== TG 59:2 ==

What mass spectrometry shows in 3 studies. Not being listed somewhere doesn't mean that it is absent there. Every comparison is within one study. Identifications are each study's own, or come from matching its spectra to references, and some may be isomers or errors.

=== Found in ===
  whole body (Anopheles coluzzii with Plasmodium falciparum)  1 study
  breast milk (Homo sapiens)  1 study
  esophageal squamous cell carcinoma cells (Homo sapiens)  1 study